## Val-Met

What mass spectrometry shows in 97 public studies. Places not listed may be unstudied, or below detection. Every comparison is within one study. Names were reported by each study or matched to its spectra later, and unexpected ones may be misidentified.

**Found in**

feces (Mus musculus): 17 studies
feces (Homo sapiens): 10 studies
saliva (Homo sapiens): 4 studies
cecal contents (Mus musculus): 4 studies
liver (Mus musculus): 3 studies
intestinal contents (Mus musculus): 3 studies
liver (Eleutheronema tetradactylum): 2 studies
intestinal contents (Larimichthys crocea): 2 studies
tumor-associated macrophages (Mus musculus): 2 studies
colon contents (Mus musculus): 2 studies
longissimus dorsi muscle (Ovis aries): 2 studies
feces (Rattus norvegicus): 2 studies
intestinal contents (Acrossocheilus fasciatus): 1 study
cultured cells (Aeromonas veronii): 1 study
cultured cells (Alexandrium pacificum): 1 study
feces (Andrias davidianus): 1 study
root (Arabidopsis thaliana): 1 study
fruiting body (Auricularia heimuer): 1 study
cultured cells (Bacillus siamensis): 1 study
liver (Bos grunniens): 1 study
jejunal contents (Bos taurus): 1 study
seed (Chenopodium album): 1 study
seed (Chenopodium quinoa): 1 study
intestine (Ctenopharyngodon idella): 1 study
larva (Danio rerio): 1 study
intestine (Eleutheronema tetradactylum): 1 study
biofilm (Enterococcus faecalis): 1 study
hepatopancreas (Eriocheir sinensis): 1 study
cultured cells (Escherichia coli): 1 study
cecal contents (Gallus gallus): 1 study
cultured cells (Hannaella zeae): 1 study
vagina (Homo sapiens): 1 study
stomach (Homo sapiens): 1 study
A549 cells (Homo sapiens): 1 study
A549 cells (Homo sapiens with Alphainfluenzavirus influenzae): 1 study
biliary organoids (Homo sapiens): 1 study
blood serum (Homo sapiens): 1 study
colorectum (Homo sapiens): 1 study
hepatopancreas (Macrobrachium rosenbergii): 1 study
intestinal contents (Micropterus salmoides): 1 study
feces (Mus musculus with Romboutsia ilealis): 1 study
feces (Mus musculus with Rhizopus microsporus): 1 study
blood serum (Mus musculus): 1 study
intestine (Mus musculus): 1 study
colonic contents (Mus musculus): 1 study
gut contents (Mus musculus): 1 study
intestinal contents (Mus musculus with Escherichia coli): 1 study
NIH-3T3 cells (Mus musculus): 1 study
bone marrow-derived macrophages (Mus musculus): 1 study
mycelium (Penicillium italicum): 1 study
stem (Piper sarmentosum): 1 study
cultured cells (Proteus mirabilis): 1 study
blood plasma (Rattus norvegicus): 1 study
cecal contents (Rattus norvegicus): 1 study
cultured cells (Salmonella enterica): 1 study
midgut (Sesamia inferens): 1 study
anther (Triticum aestivum with Fusarium graminearum): 1 study
mycelium (Verticillium dahliae): 1 study
fermented vegetable (microbial community with Brassica napus with Allium chrysanthum): 1 study
stinky tofu brine (microbial community with Glycine max): 1 study

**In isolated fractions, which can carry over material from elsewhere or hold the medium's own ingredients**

cell suspension culture, soluble fraction (Arabidopsis thaliana): 1 study
cultured cells, outer membrane vesicles (Lactococcus lactis): 1 study

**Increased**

caecal contents of juvenile BALB/c mice; LPS+OVA airway inflammation vs PBS control, females: 4.6x (n=5)
Salmonella enterica serovar Typhimurium CICC21484 cells grown in LB to exponential phase; sarafloxacin-resistant vs susceptible strain evolved from the same parent: 2.5x (n=6)
feces of mice; high-fat diet vs control diet: 2.9x (n=3)
Huang Suan fermented vegetable made from young rapeseed pods and Allium chrysanthum; fermentation day 20 vs day 0: 1.5x (n=3)
intestinal contents of largemouth bass (Micropterus salmoides); dietary Cetobacterium somerae LY-01 vs none, both on a high-fat diet: 2.7x (n=6)

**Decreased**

human A549 lung adenocarcinoma cells; influenza A H1N1 (WSN) infection vs mock: 3.7x (n=6)
anthers of Triticum aestivum plants at flowering; Fusarium graminearum co-culture 24 h vs 0 h: 2.5x (n=3)
LB broth culture supernatant for Sphingomonas paucimobilis; Sphingomonas paucimobilis-conditioned vs uninoculated LB medium: 23x (n=3)
human stool; post-cholecystectomy diarrhea vs healthy: 2x (n=17)
feces of male C57BL/6J mice; cefaclor exposure vs no antibiotic: 2.4x (n=10)
feces of mice; Hypsizygus marmoreus vs none, both on a high-fat diet: 2.6x (n=5)